## alpha-CEHC sulfate

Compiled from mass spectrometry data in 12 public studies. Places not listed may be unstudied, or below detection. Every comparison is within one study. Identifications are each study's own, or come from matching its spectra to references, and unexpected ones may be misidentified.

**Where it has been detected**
- urine (Homo sapiens)	3 studies
- blood plasma (Homo sapiens)	3 studies
- blood serum (Homo sapiens)	2 studies
- feces (Homo sapiens)	2 studies
- feces (Felis catus)	1 study
- meconium (Homo sapiens)	1 study
- blood serum (Rattus norvegicus)	1 study